Tricosanoic acid

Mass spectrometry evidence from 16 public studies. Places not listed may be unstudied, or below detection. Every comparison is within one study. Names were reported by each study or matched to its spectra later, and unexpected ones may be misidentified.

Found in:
blood plasma (Homo sapiens) — 5 studies
blood serum (Homo sapiens) — 1 study
uterine fluid (Homo sapiens) — 1 study
esophageal squamous cell carcinoma cells (Homo sapiens) — 1 study
epidermis (Mus musculus) — 1 study
blood serum (Mus musculus) — 1 study
tear fluid (Mus musculus) — 1 study
blood plasma (Mus musculus) — 1 study
feces (Mus musculus) — 1 study
blood serum (Rattus norvegicus) — 1 study
sinking marine particles (microbial community) — 1 study

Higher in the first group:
blood serum of Sprague Dawley rats; high-dose shengxian decoction vs untreated, both with doxorubicin-induced heart failure: 4.5-fold (n=8)
fatty acid fraction of free lipids from epidermis of newborn mice; Fatp4 knockout vs heterozygous control: 1.9-fold (n=4)
olive oil from Olea europaea; defective (fusty, musty, rancid) vs extra virgin olive oil: 1.7-fold (n=8)

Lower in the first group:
blood serum of Sprague Dawley rats; doxorubicin-induced heart failure vs healthy control: 9.3-fold (n=8)
fatty acid fraction of free lipids from epidermis of newborn mice; Fatp4 knockout with Fatp1 transgene vs Fatp4 knockout: 1.9-fold (n=5)
sinking particles (marine snow) collected by net trap in the North Pacific Subtropical Gyre; 300 m vs 150 m depth: 3.9-fold (n=13)